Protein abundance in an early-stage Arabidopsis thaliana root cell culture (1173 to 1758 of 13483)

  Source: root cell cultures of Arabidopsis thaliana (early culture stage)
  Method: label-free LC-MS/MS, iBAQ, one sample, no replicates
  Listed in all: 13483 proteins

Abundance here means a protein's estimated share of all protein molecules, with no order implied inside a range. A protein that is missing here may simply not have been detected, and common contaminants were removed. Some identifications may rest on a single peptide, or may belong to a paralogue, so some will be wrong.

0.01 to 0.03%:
Gene name,Protein
AAE13,Malonate--CoA ligase
AARE,Acylamino-acid-releasing enzyme
AATP1,"ADP,ATP carrier protein 1, chloroplastic"
ABCB4,ABC transporter B family member 4
ABCF4,ABC transporter F family member 4
ACBP4,Acyl-CoA-binding domain-containing protein 4
ACC2,Acetyl-CoA carboxylase 2
ACLA-3,ATP-citrate synthase alpha chain protein 3
ACP1,"Acyl carrier protein 1, chloroplastic"
ADK2,Adenosine kinase 2
AGO1,Protein argonaute 1
AHA2,"ATPase 2, plasma membrane-type"
AHA3,"ATPase 3, plasma membrane-type"
AHASS1,"Acetolactate synthase small subunit 1, chloroplastic"
AHL13,AT-hook motif nuclear-localized protein 13
AHL19,AT-hook motif nuclear-localized protein 19
AHL3,AT-hook motif nuclear-localized protein 3
AIG2B,Protein AIG2 B
AIH,Agmatine deiminase
AK1,"Aspartokinase 1, chloroplastic"
AK2,"Aspartokinase 2, chloroplastic"
AKHSDH2,"Bifunctional aspartokinase/homoserine dehydrogenase 2, chloroplastic"
AKR4C8,Aldo-keto reductase family 4 member C8
AL4,PHD finger protein ALFIN-LIKE 4
AL6,PHD finger protein ALFIN-LIKE 6
ALDH10A9,"Aminoaldehyde dehydrogenase ALDH10A9, peroxisomal"
ALDH6B2,"Methylmalonate-semialdehyde dehydrogenase [acylating], mitochondrial"
ALY4,THO complex subunit 4D
ANN2,Annexin D2
APF2,Aspartyl protease family protein 2
APP1,Aminopeptidase P1
APRF1,Protein ANTHESIS POMOTING FACTOR 1
APS2,ATP sulfurylase 2
APT3,Adenine phosphoribosyltransferase 3
ARAC10,Rac-like GTP-binding protein ARAC10
ARAC5,Rac-like GTP-binding protein ARAC5
ARF3,ADP-ribosylation factor 3
ASA2,"Anthranilate synthase alpha subunit 2, chloroplastic"
ASB2,"Anthranilate synthase beta subunit 2, chloroplastic"
ASE1,"Amidophosphoribosyltransferase 1, chloroplastic"
ASE2,"Amidophosphoribosyltransferase 2, chloroplastic"
At1g02816,Uncharacterized protein
At1g02870,Nucleolar protein 16
At1g04850,UBA domain-containing protein
At1g07750,AT1G07750 protein
At1g08110,Lactoylglutathione lyase
At1g08370,mRNA-decapping enzyme-like protein
At1g09150,(thale cress) hypothetical protein
At1g09740,(thale cress) hypothetical protein
At1g09870,Multiple inositol polyphosphate phosphatase 1
At1g14650,Probable splicing factor 3A subunit 1
At1g15270,Uncharacterized protein At1g15270
At1g16350,Inosine-5'-monophosphate dehydrogenase 2
At1g16870,Small ribosomal subunit protein mS29
At1g19480,HhH-GPD domain-containing protein
At1g21900,Transmembrane emp24 domain-containing protein p24delta5
At1g23190,"Probable phosphoglucomutase, cytoplasmic 1"
At1g26850,Probable methyltransferase PMT2
At1g29370,GBF-interacting protein 1 N-terminal domain-containing protein
At1g42440,At1g42440/F7F22_7
At1g43690,Uncharacterized protein At1g43690
At1g44835,YbaK/aminoacyl-tRNA synthetase-associated domain-containing protein
At1g47710,Serpin-ZX
At1g48610,Putative DNA-binding protein At1g48610
At1g50570,At1g50570
At1g51840,Malectin-like domain-containing protein
At1g52730,Serine-threonine kinase receptor-associated protein
At1g53380,Uncharacterized protein At1g53380
At1g60080,Ribosomal RNA-processing protein 43
At1g60710,Probable aldo-keto reductase 4
At1g61730,Probable transcription factor At1g61730
AT1G61990,
At1g64650,Molybdate-anion transporter
At1g64880,S5 DRBM domain-containing protein
At1g65020,At1g65020
At1g65030,At1g65030
At1g65150,T23K8.6
At1g65270,ER membrane protein complex subunit 10
At1g66250,"Glucan endo-1,3-beta-glucosidase 2"
At1g69250,Uncharacterized protein
At1g70730,"Probable phosphoglucomutase, cytoplasmic 2"
At1g73180,Eukaryotic translation initiation factor 2A
At1g76010,Uncharacterized protein At1g76010
At1g76140,Prolyl endopeptidase
At1g79010,"NADH dehydrogenase [ubiquinone] iron-sulfur protein 8-A, mitochondrial"
At1g79390,(thale cress) hypothetical protein
At1g80480,CobW C-terminal domain-containing protein
At2g02400,NAD(P)-binding Rossmann-fold superfamily protein
At2g03820,60S ribosomal export protein NMD3
At2g04170,TRAF-like family protein
At2g16930,50S ribosomal protein L27
At2g18510,Splicing factor 3B subunit 4
At2g18900,Uncharacterized protein At2g18900
At2g20940,DUF1279 domain-containing protein
At2g21440,Expressed protein
At2g23090,Uncharacterized protein At2g23090
At2g25355,Ribosomal RNA-processing protein 40
At2g28600,DEAD/DEAH-box helicase domain-containing protein
AT2G30000,
At2g31060,Putative GTP-binding protein
At2g31490,At2g31490
At2g31725,(thale cress) hypothetical protein
At2g32240,At2g32240/F22D22.1
At2g32600,At2g32600/T26B15.16
At2g33590,CRL1
At2g33840,"Tyrosine--tRNA ligase 1, cytoplasmic"
At2g35900,Mal d 1-associated protein
At2g35920,DExH-box ATP-dependent RNA helicase DExH1
At2g36290,Alpha/beta-Hydrolases superfamily protein
At2g36930,Expressed protein
At2g38770,Uncharacterized protein At2g38770
At2g39795,"Uncharacterized protein At2g39795, mitochondrial"
At2g39960,Signal peptidase complex subunit 2
At2g43110,At2g43110
At2g44050,"6,7-dimethyl-8-ribityllumazine synthase, chloroplastic"
At2g47970,NPL4-like protein 2
At3g04780,PITH domain-containing protein At3g04780
At3g06530,Uncharacterized protein At3g06530
At3g07640,(thale cress) hypothetical protein
AT3G07750,
At3g10530,BING4 C-terminal domain-containing protein
At3g12260,NADH dehydrogenase [ubiquinone] 1 alpha subcomplex subunit 6
At3g13150,Pentatricopeptide repeat-containing protein At3g13150
At3g13845,(thale cress) hypothetical protein
At3g13940,DNA binding / DNA-directed RNA polymerase
At3g15260,Probable protein phosphatase 2C 39
At3g17020,AT3g17020/K14A17_14
At3g17160,At3g17160
At3g17770,At3g17770
At3g18580,(thale cress) hypothetical protein
At3g18940,Uncharacterized protein At3g18940
At3g19508,LYR motif-containing protein At3g19508
At3g21400,"Dynein beta chain, ciliary protein"
At3g21540,Putative WD-repeat protein
At3g22850,(thale cress) hypothetical protein
At3g23300,Probable methyltransferase PMT1
At3g23450,Uncharacterized protein At3g23450
AT3G24200,
At3g25545,AT3g25550/MWL2_17
At3g25940,DNA-directed RNA polymerase subunit
At3g26560,Probable pre-mRNA-splicing factor ATP-dependent RNA helicase DEAH5
At3g26770,Alcohol dehydrogenase-like protein
At3g27930,Beta-galactosidase
At3g46220,E3 UFM1-protein ligase 1 homolog
At3g53180,Nodulin / glutamate-ammonia ligase-like protein
At3g56120,tRNA (guanine(37)-N(1))-methyltransferase 1
At3g56460,Enoyl reductase (ER) domain-containing protein
At3g57050,"Cystathionine beta-lyase, chloroplastic"
At3g57990,Uncharacterized protein
At3g59650,Large ribosomal subunit protein mL43
At4g00585,Transmembrane protein
At4g01560,MEE49
At4g02400,U3 ribonucleoprotein (Utp) family protein
AT4G02720,
At4g04940,Transducin family protein / WD-40 repeat family protein
At4g11790,Uncharacterized protein AT4g11790
At4g12600,Ribosomal protein L7Ae/L30e/S12e/Gadd45 family protein
At4g13200,"Uncharacterized protein At4g13200, chloroplastic"
At4g13360,"3-hydroxyisobutyryl-CoA hydrolase-like protein 3, mitochondrial"
AT4G14420,
AT4G17720,
At4g17830,Acetylornithine deacetylase
At4g18030,Probable methyltransferase PMT14
At4g19880,Uncharacterized protein At4g19880
At4g21105,Cytochrome-c oxidase/ electron carrier
At4g21110,AT4g21110/F7J7_50
At4g21660,Spliceosome associated protein-like
AT4G22720,
At4g23670,Bet v I/Major latex protein domain-containing protein
At4g23895,AT4G23895 protein
At4g25730,Putative rRNA methyltransferase
At4g26210,Copia-like retroelement pol polyprotein
At4g29680,Alkaline-phosphatase-like family protein
At4g31810,Small ribosomal subunit protein mS47
At4g33400,Dem-like protein
At4g34412,At4g34412
At4g36750,Probable NAD(P)H dehydrogenase (quinone) FQR1-like 2
At4g37210,Tetratricopeptide SHNi-TPR domain-containing protein
At4g38220,N-acyl-aliphatic-L-amino acid amidohydrolase
At4g38890,tRNA-dihydrouridine(47) synthase [NAD(P)(+)]-like
At4g39150,AT4g39150/T22F8_50
At4g39680,SAP domain-containing protein
AT4G39960,
At5g01010,Uncharacterized protein At5g01010
At5g01390,J domain-containing protein
At5g02740,Uncharacterized protein At5g02740
At5g03610,GDSL esterase/lipase At5g03610
At5g05670,Signal recognition particle receptor subunit beta
At5g06110,Cell division related protein-like
At5g07340,Calnexin homolog 2
At5g08160,non-specific serine/threonine protein kinase
At5g08420,KRR1 small subunit processome component
At5g10730,NAD(P)-binding domain-containing protein
At5g10830,(thale cress) hypothetical protein
At5g10950,Tudor/PWWP/MBT superfamily protein
At5g11280,(thale cress) hypothetical protein
At5g11560,ER membrane protein complex subunit 1
At5g11680,Classical AGP protein
At5g14600,tRNA (adenine(58)-N(1))-methyltransferase
At5g15610,Uncharacterized protein At5g15610
AT5G17070,
At5g17530,"phosphoglucomutase (alpha-D-glucose-1,6-bisphosphate-dependent)"
At5g19370,"Rhodanese-like/PpiC domain-containing protein 12, chloroplastic"
At5g19485,Translation initiation factor eIF2B subunit gamma
At5g20060,Alpha/beta-Hydrolases superfamily protein
At5g21060,Homoserine dehydrogenase
At5g21105,L-ascorbate oxidase
At5g23250,"Succinate--CoA ligase [ADP-forming] subunit alpha-2, mitochondrial"
At5g23535,(thale cress) hypothetical protein
At5g23575,Uncharacterized protein At5g23575
At5g27430,Signal peptidase complex subunit 3B
AT5G38720,
At5g38890,At5g38890
At5g40080,Uncharacterized protein
AT5G40490,
At5g42220,AT5g42220/K5J14_2
At5g47890,NADH dehydrogenase [ubiquinone] 1 alpha subcomplex subunit 2
AT5G48240,
At5g53070,Large ribosomal subunit protein bL9c
At5g53140,Probable protein phosphatase 2C 76
AT5G54100,
At5g54750,Trafficking protein particle complex subunit
At5g55530,(thale cress) hypothetical protein
AT5G57860,
AT5G59613,
At5g62290,Chloride conductance regulatory protein ICln
At5g62930,GDSL esterase/lipase At5g62930
At5g64400,(thale cress) hypothetical protein
AT5G64420,
AT5G64670,
At5g65750,"2-oxoglutarate dehydrogenase, E1 component"
At5g66720,Probable protein phosphatase 2C 80
AT5G66860,
ATARFC1,
ATJ1,"Chaperone protein dnaJ 1, mitochondrial"
ATJ13,Chaperone protein dnaJ 13
atpA,"ATP synthase subunit alpha, chloroplastic"
ATRPAC42,
ATX1,Copper transport protein ATX1
AXR1,NEDD8-activating enzyme E1 regulatory subunit AXR1
B''GAMMA,Probable serine/threonine protein phosphatase 2A regulatory subunit B''gamma
BAG4,BAG family molecular chaperone regulator 4
BETAB-AD,Beta-adaptin-like protein B
BGLU22,Beta-glucosidase 22
BGLU25,Probable inactive beta-glucosidase 25
BIP1,Heat shock 70 kDa protein BIP1
BOLA2,Protein BOLA2
BZIP16,bZIP transcription factor 16
CAD5,Cinnamyl alcohol dehydrogenase 5
CAD9,Probable cinnamyl alcohol dehydrogenase 9
CAP1,Cyclase-associated protein 1
CAT1,Catalase-1
CCR4-1,Carbon catabolite repressor protein 4 homolog 1
CCT6A,T-complex protein 1 subunit zeta 1
CEQORH,Chloroplast envelope quinone oxidoreductase homolog
CFIS2,Pre-mRNA cleavage factor Im 25 kDa subunit 2
CHI1,Chalcone--flavanone isomerase 1
CIB22,NADH dehydrogenase [ubiquinone] 1 beta subcomplex subunit 9
CKA4,"Casein kinase II subunit alpha-4, chloroplastic"
CLB,Calcium-dependent lipid-binding protein
CLMP1,Protein CLMP1
clpP1,Chloroplastic ATP-dependent Clp protease proteolytic subunit 1
CLPP2,"ATP-dependent Clp protease proteolytic subunit 2, mitochondrial"
CLPT2,"ATP-dependent Clp protease ATP-binding subunit CLPT2, chloroplastic"
COX5B-2,"Cytochrome c oxidase subunit 5b-2, mitochondrial"
CPA,N-carbamoylputrescine amidase
CPK11,Calcium-dependent protein kinase 11
CPN10-1,"10 kDa chaperonin 1, chloroplastic"
CRT3,Calreticulin-3
CSLE1,Cellulose synthase-like protein E1
CSN6B,COP9 signalosome complex subunit 6b
CSP2,Cold shock protein 2
CYCLASE3,Cyclase-like protein 3
CYN,Cyanate hydratase
CYP40,Peptidyl-prolyl cis-trans isomerase CYP40
CYP71,Peptidyl-prolyl cis-trans isomerase CYP71
CYS6,Cysteine proteinase inhibitor 6
CYSTM9,Protein CYSTEINE-RICH TRANSMEMBRANE MODULE 9
DCP5,Protein decapping 5
DDB1A,DNA damage-binding protein 1a
DEK4,DEK domain-containing chromatin-associated protein 4
DHDPS2,"4-hydroxy-tetrahydrodipicolinate synthase 2, chloroplastic"
DHS2,"Phospho-2-dehydro-3-deoxyheptonate aldolase 2, chloroplastic"
DIR6,Dirigent protein 6
DRG1,Developmentally-regulated G-protein 1
DRP1C,Phragmoplastin DRP1C
DRP3A,Dynamin-related protein 3A
DSK2A,Ubiquitin domain-containing protein DSK2a
ECHIA,"Probable enoyl-CoA hydratase 1, peroxisomal"
EFTS,"Elongation factor Ts, mitochondrial"
EIF(ISO)4E,Eukaryotic translation initiation factor isoform 4E
EIF2A,Eukaryotic translation initiation factor 2 subunit alpha
EIF4B2,Eukaryotic translation initiation factor 4B2
EIF4B3,Eukaryotic translation initiation factor 4B3
EIF4E1,Eukaryotic translation initiation factor 4E-1
ELP1,Elongator complex protein 1
emb1129,
ERD15,Protein EARLY RESPONSIVE TO DEHYDRATION 15
ERDJ3B,DnaJ protein ERDJ3B
EXL1,Protein EXORDIUM-like 1
EXL2,Protein EXORDIUM-like 2
EXLA1,Expansin-like A1
EXPA4,Expansin-A4
FACE1,CAAX prenyl protease 1 homolog
FATA2,"Oleoyl-acyl carrier protein thioesterase 2, chloroplastic"
FER1,"Ferritin-1, chloroplastic"
FER4,"Ferritin-4, chloroplastic"
FIB2,rRNA 2'-O-methyltransferase fibrillarin 2
FIS1A,Mitochondrial fission 1 protein A
FKBP15-2,Peptidyl-prolyl cis-trans isomerase FKBP15-2
FKBP65,Peptidyl-prolyl cis-trans isomerase FKBP65
FOLB2,Dihydroneopterin aldolase 2
FOLD4,"Bifunctional protein FolD 4, chloroplastic"
FTIP4,FT-interacting protein 4
FTSH11,"ATP-dependent zinc metalloprotease FTSH 11, chloroplastic/mitochondrial"
FTSH3,"ATP-dependent zinc metalloprotease FTSH 3, mitochondrial"
FTSH4,"ATP-dependent zinc metalloprotease FTSH 4, mitochondrial"
FTSZ2-1,"Cell division protein FtsZ homolog 2-1, chloroplastic"
FTSZ2-2,"Cell division protein FtsZ homolog 2-2, chloroplastic"
G6PD6,"Glucose-6-phosphate 1-dehydrogenase 6, cytoplasmic"
GAL1,Galactokinase
GAMMACA3,"Gamma carbonic anhydrase 3, mitochondrial"
GCD1,Small ribosomal subunit protein mS75
GEBPL,GLABROUS1 enhancer-binding protein-like
GEP,"Probable glutamyl endopeptidase, chloroplastic"
GER1,GDP-L-fucose synthase 1
GFA2,"Chaperone protein dnaJ GFA2, mitochondrial"
GGP1,Gamma-glutamyl peptidase 1
GH3.15,Indole-3-acetic acid-amido synthetase GH3.15
GLDP1,"Glycine dehydrogenase (decarboxylating) 1, mitochondrial"
GLL23,Inactive GDSL esterase/lipase-like protein 23
GLN1-4,Glutamine synthetase cytosolic isozyme 1-4
GLU2,"Ferredoxin-dependent glutamate synthase 2, chloroplastic"
GLYR1,Glyoxylate/succinic semialdehyde reductase 1
GPAT4,Glycerol-3-phosphate 2-O-acyltransferase 4
GPX1,"Phospholipid hydroperoxide glutathione peroxidase 1, chloroplastic"
GRP23,Pentatricopeptide repeat-containing protein At1g10270
GRXS12,"Monothiol glutaredoxin-S12, chloroplastic"
GRXS17,Monothiol glutaredoxin-S17
GSH2,"Glutathione synthetase, chloroplastic"
GSTF9,Glutathione S-transferase F9
GSTZ1,Glutathione S-transferase Z1
HEMC,"Porphobilinogen deaminase, chloroplastic"
HIR4,Hypersensitive-induced response protein 4
HMT-2,Homocysteine S-methyltransferase 2
HO3,"Heme oxygenase 3, chloroplastic"
HON4,
HOP3,Hsp70-Hsp90 organizing protein 3
HSK,Homoserine kinase
HSP23.6,"23.6 kDa heat shock protein, mitochondrial"
HSP70-16,Heat shock 70 kDa protein 16
HSP70-17,Heat shock 70 kDa protein 17
HSP70-7,"Heat shock 70 kDa protein 7, chloroplastic"
HTD1,Protein HEAT STRESS TOLERANT DWD 1
IMDH1,"3-isopropylmalate dehydrogenase 1, chloroplastic"
IMDH2,"3-isopropylmalate dehydrogenase 2, chloroplastic"
IMP4,
IMPA6,Importin subunit alpha-6
IMPDH,Inosine-5'-monophosphate dehydrogenase 1
IPMS1,"2-isopropylmalate synthase 1, chloroplastic"
ISPH,"4-hydroxy-3-methylbut-2-enyl diphosphate reductase, chloroplastic"
JAL4,Jacalin-related lectin 4
KCR1,Very-long-chain 3-oxoacyl-CoA reductase 1
KDSA1,2-dehydro-3-deoxyphosphooctonate aldolase 1
KIN5C,Kinesin-like protein KIN-5C
KPNB1,Importin subunit beta-1
LARP1A,La-related protein 1A
LGALDH,L-galactose dehydrogenase
LIF2,Heterogeneous nuclear ribonucleoprotein Q
LOG8,Cytokinin riboside 5'-monophosphate phosphoribohydrolase LOG8
LON1,"Lon protease homolog 1, mitochondrial"
LPAT2,1-acyl-sn-glycerol-3-phosphate acyltransferase 2
LRX3,Leucine-rich repeat extensin-like protein 3
LRX4,Leucine-rich repeat extensin-like protein 4
LSM7,Sm-like protein LSM7
LSM8,Sm-like protein LSM8
LTA2,"Dihydrolipoyllysine-residue acetyltransferase component 4 of pyruvate dehydrogenase complex, chloroplastic"
LTA3,"Dihydrolipoyllysine-residue acetyltransferase component 1 of pyruvate dehydrogenase complex, mitochondrial"
LYM1,LysM domain-containing GPI-anchored protein 1
MAP1A,Methionine aminopeptidase 1A
MBD10,Methyl-CpG-binding domain-containing protein 10
MBS2,Protein METHYLENE BLUE SENSITIVITY 2
MCM2,DNA replication licensing factor MCM2
MCM4,DNA replication licensing factor MCM4
MCM5,DNA replication licensing factor MCM5
MIA40,Mitochondrial intermembrane space import and assembly protein 40 homolog
MOR1,Protein MOR1
MORF1,"Multiple organellar RNA editing factor 1, mitochondrial"
MORF5,"Multiple organellar RNA editing factor 5, chloroplastic/mitochondrial"
MP3,Probable steroid-binding protein 3
MPC3,Mitochondrial pyruvate carrier 3
MRF3,MA3 DOMAIN-CONTAINING TRANSLATION REGULATORY FACTOR 3
MRPL11,
MS2,5-methyltetrahydropteroyltriglutamate--homocysteine methyltransferase 2
MSI4,WD-40 repeat-containing protein MSI4
MSR1,Protein MANNAN SYNTHESIS-RELATED 1
MSR4,"Peptide methionine sulfoxide reductase A4, chloroplastic"
MTK,Methylthioribose kinase
MTX1,Mitochondrial outer membrane import complex protein METAXIN
MVD1,"Diphosphomevalonate decarboxylase MVD1, peroxisomal"
NAD-ME2,"NAD-dependent malic enzyme 2, mitochondrial"
NADP-ME1,NADP-dependent malic enzyme 1
ND1,NADH-ubiquinone oxidoreductase chain 1
NFD3,Small ribosomal subunit protein uS11m
NIT1,Nitrilase 1
NRP2,NAP1-related protein 2
NRPA1,DNA-directed RNA polymerase I subunit 1
NRPA2,DNA-directed RNA polymerase I subunit 2
NRPB11,"DNA-directed RNA polymerases II, IV and V subunit 11"
NRPB2,DNA-directed RNA polymerase II subunit 2
NRPB9B,"DNA-directed RNA polymerases II, IV and V subunit 9B"
NTR1,"Thioredoxin reductase 1, mitochondrial"
NUDT1,Nudix hydrolase 1
NUG2,Nuclear/nucleolar GTPase 2
NUP50A,Nuclear pore complex protein NUP50A
NUP62,Nuclear pore complex protein NUP62
NUP93A,Nuclear pore complex protein NUP93A
OMT1,Flavone 3'-O-methyltransferase 1
ORP3C,Oxysterol-binding protein-related protein 3C
OST1A,Dolichyl-diphosphooligosaccharide--protein glycosyltransferase subunit 1A
OST3B,Probable dolichyl-diphosphooligosaccharide--protein glycosyltransferase subunit 3B
OVA1,"Methionine--tRNA ligase, chloroplastic/mitochondrial"
P4H5,Prolyl 4-hydroxylase 5
P5CSB,Delta-1-pyrroline-5-carboxylate synthase B
PAF2,Proteasome subunit alpha type-1-B
PAI1,"N-(5'-phosphoribosyl)anthranilate isomerase 1, chloroplastic"
PAO5,Probable polyamine oxidase 5
PAS2,Very-long-chain (3R)-3-hydroxyacyl-CoA dehydratase PASTICCINO 2
PCBER1,Phenylcoumaran benzylic ether reductase 1
PCNA2,Proliferating cell nuclear antigen 2
PDCB1,PLASMODESMATA CALLOSE-BINDING PROTEIN 1
PDF2.2,Defensin-like protein 2
PDH-E1 BETA,"Pyruvate dehydrogenase E1 component subunit beta-2, chloroplastic"
PDX12,Pyridoxal 5'-phosphate synthase-like subunit PDX1.2
PDX2,Probable pyridoxal 5'-phosphate synthase subunit PDX2
PER30,Peroxidase 30
PER38,Peroxidase 38
PEX22,Peroxisome biogenesis protein 22
PEX4,Protein PEROXIN-4
PFD4,Prefoldin subunit 4
PHB2,"Prohibitin-2, mitochondrial"
PHOS32,Universal stress protein PHOS32
PPC1,Phosphoenolpyruvate carboxylase 1
PPC2,Phosphoenolpyruvate carboxylase 2
PPT1,"Phosphoenolpyruvate/phosphate translocator 1, chloroplastic"
PRL1,Protein pleiotropic regulatory locus 1
PRMT12,Probable protein arginine N-methyltransferase 1.2
PRMT13,Probable histone-arginine methyltransferase 1.3
PRN2,Pirin-like protein 2
PSL5,"Probable glucan 1,3-alpha-glucosidase"
PUB1,Probable ubiquitin conjugation factor E4
PUR2,"Phosphoribosylamine--glycine ligase, chloroplastic"
PVA12,Vesicle-associated protein 1-2
PYR1,Abscisic acid receptor PYR1
PYR4,"Dihydroorotase, mitochondrial"
QCR6-1,"Cytochrome b-c1 complex subunit 6-1, mitochondrial"
RABB1C,Ras-related protein RABB1c
RABF1,Ras-related protein RABF1
RAD23A,Probable ubiquitin receptor RAD23a
RAE1,Protein RAE1
RANBP1B,Ran-binding protein 1 homolog b
RANGAP2,RAN GTPase-activating protein 2
RAPTOR1,Regulatory-associated protein of TOR 1
RAR1,Cysteine and histidine-rich domain-containing protein RAR1
RBG5,"Glycine-rich RNA-binding protein 5, mitochondrial"
RBG6,Small ribosomal subunit protein mS86
RBP47A,Polyadenylate-binding protein RBP47A
RCE1,NEDD8-conjugating enzyme Ubc12
RD19A,Cysteine protease RD19A
RD21B,Probable cysteine protease RD21B
REIL2,Cytoplasmic 60S subunit biogenesis factor REI1 homolog 2
RFC2,Replication factor C subunit 2
RFS2,Probable galactinol--sucrose galactosyltransferase 2
RH16,DEAD-box ATP-dependent RNA helicase 16
RH20,DEAD-box ATP-dependent RNA helicase 20
RH27,DEAD-box ATP-dependent RNA helicase 27
RH28,DEAD-box ATP-dependent RNA helicase 28
RH29,Putative DEAD-box ATP-dependent RNA helicase 29
RH3,"DEAD-box ATP-dependent RNA helicase 3, chloroplastic"
RH35,DEAD-box ATP-dependent RNA helicase 35
RIBA1,"Bifunctional riboflavin biosynthesis protein RIBA 1, chloroplastic"
RNU1,U1 small nuclear ribonucleoprotein 70 kDa
RPA2A,Replication protein A 32 kDa subunit A
RPL1,Large ribosomal subunit protein uL1c
RPL10A,Large ribosomal subunit protein uL16z
RPL10AB,Large ribosomal subunit protein uL1y
rpl14,Large ribosomal subunit protein uL14c
RPL2-N,"Large ribosomal subunit protein uL2mz, N-terminal part"
RPL21M,Large ribosomal subunit protein bL21m
RPL26B,Large ribosomal subunit protein uL24y
RPL36AA,Large ribosomal subunit protein eL42z/eL42y
RPL7D,Large ribosomal subunit protein uL30w
RPL9D,Large ribosomal subunit protein uL6x
RPN9B,26S proteasome non-ATPase regulatory subunit 13 homolog B
RPP0C,Large ribosomal subunit protein uL10x
RPP1C,Large ribosomal subunit protein P1y
RPS21B,Small ribosomal subunit protein eS21z
RRP41L,Exosome complex component RRP41-like
RRP46,Exosome complex exonuclease RRP46 homolog
RRP5,rRNA biogenesis protein RRP5
SAG21,"Protein SENESCENCE-ASSOCIATED GENE 21, mitochondrial"
SAR1B,Small COPII coat GTPase SAR1B
SBT1.8,Subtilisin-like protease SBT1.8
SC35,Serine/arginine-rich splicing factor SC35
SCPL49,Serine carboxypeptidase-like 49
SDR3b,Short-chain dehydrogenase reductase 3b
SE,Serrate RNA effector molecule
SEC13A,Protein transport protein SEC13 homolog A
SEC23F,Protein transport protein SEC23 F
SEC24A,Protein transport protein SEC24 A
SEC24B,Protein transport protein SEC24 B
SEC31B,Protein transport protein SEC31 homolog B
SHM1,"Serine hydroxymethyltransferase 1, mitochondrial"
SHM2,"Serine hydroxymethyltransferase 2, mitochondrial"
SKD1,Protein SUPPRESSOR OF K(+) TRANSPORT GROWTH DEFECT 1
SKP1A,SKP1-like protein 1A
SKS1,Monocopper oxidase-like protein SKS1
SKS2,Monocopper oxidase-like protein SKS2
SKU5,Monocopper oxidase-like protein SKU5
SMB,
SMD3A,Small nuclear ribonucleoprotein SmD3a
SPT6,Transcription elongation factor SPT6 homolog
SRP19,Signal recognition particle 19 kDa protein
SUR1,S-alkyl-thiohydroximate lyase SUR1
SUS4,Sucrose synthase 4
SWA1,Protein SLOW WALKER 1
SWA2,Protein SLOW WALKER 2
SYT1,Synaptotagmin-1
TAAC,"Thylakoid ADP,ATP carrier protein, chloroplastic"
TFCB,Tubulin-folding cofactor B
TFIIB1,Transcription initiation factor IIB-1
THFS,Formate--tetrahydrofolate ligase
TIC22L,"Protein TIC 22-like, chloroplastic"
TIF4A-2,Eukaryotic initiation factor 4A-2
TIG,"Trigger factor-like protein TIG, Chloroplastic"
TIM17-2,Mitochondrial import inner membrane translocase subunit TIM17-2
TIM9,Mitochondrial import inner membrane translocase subunit TIM9
TIP41L,TIP41-like protein
TMK4,Receptor-like kinase TMK4
TMN1,Transmembrane 9 superfamily member 1
TOC159,"Translocase of chloroplast 159, chloroplastic"
TOC33,"Translocase of chloroplast 33, chloroplastic"
TOC34,"Translocase of chloroplast 34, chloroplastic"
TOC75-3,"Protein TOC75-3, chloroplastic"
TOM20-3,Mitochondrial import receptor subunit TOM20-3
TOM5,Mitochondrial import receptor subunit TOM5 homolog
TOPP1,Serine/threonine-protein phosphatase PP1 isozyme 1
TOPP3,Serine/threonine-protein phosphatase PP1 isozyme 3
TOZ,Protein TORMOZ EMBRYO DEFECTIVE
TPR3,
TPS5,"Alpha,alpha-trehalose-phosphate synthase [UDP-forming] 5"
TRN1,Transportin-1
TSB1,"Tryptophan synthase beta chain 1, chloroplastic"
TSO2,Ribonucleoside-diphosphate reductase small chain C
TTM3,Triphosphate tunnel metalloenzyme 3
TUBB1,Tubulin beta-1 chain
TUBB5,Tubulin beta-5 chain
TUBB7,Tubulin beta-7 chain
TUBB9,Tubulin beta-9 chain
U1A,U1 small nuclear ribonucleoprotein A
U2AF65A,Splicing factor U2af large subunit A
U2B'',U2 small nuclear ribonucleoprotein B''
UBA2,Ubiquitin-activating enzyme E1 2
UBA2A,UBP1-associated protein 2A
UBL5,Ubiquitin-like protein 5
UBP1B,Oligouridylate-binding protein 1B
UGD4,UDP-glucose 6-dehydrogenase 4
UGE1,Bifunctional UDP-glucose 4-epimerase and UDP-xylose 4-epimerase 1
UGE4,UDP-glucose 4-epimerase 4
UGT71C3,UDP-glycosyltransferase 71C3
UGT87A2,UDP-glycosyltransferase 87A2
UMK3,UMP-CMP kinase 3
URH2,Probable uridine nucleosidase 2
VEP1,"3-oxo-Delta(4,5)-steroid 5-beta-reductase"
VHA-a3,V-type proton ATPase subunit a3
VHA-C,V-type proton ATPase subunit C
VHA-F,V-type proton ATPase subunit F
VIK,Serine/threonine-protein kinase VIK
VIP1,Transcription factor VIP1
VIP3,WD repeat-containing protein VIP3
VPS29,Vacuolar protein sorting-associated protein 29
VSR4,Vacuolar-sorting receptor 4
WDR55,WD repeat-containing protein 55
WHY3,"Single-stranded DNA-binding protein WHY3, chloroplastic"
XPO1,Protein EXPORTIN 1A
YAO,U3 snoRNP-associated protein-like YAO